# SHexCer 34:1;2O

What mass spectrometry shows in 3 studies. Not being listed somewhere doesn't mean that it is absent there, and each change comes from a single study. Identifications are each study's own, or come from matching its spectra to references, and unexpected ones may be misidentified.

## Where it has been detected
  medial prefrontal cortex (Mus musculus) [1 study]
  kidney (Mus musculus) [1 study]
  cerebral cortex (Mus musculus) [1 study]